SM 40:0

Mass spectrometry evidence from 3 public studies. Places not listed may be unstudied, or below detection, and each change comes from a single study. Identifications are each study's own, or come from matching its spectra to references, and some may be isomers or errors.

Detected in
  blood serum (Homo sapiens) [1 study]
  blood plasma (Homo sapiens) [1 study]
  blood plasma (Mus musculus) [1 study]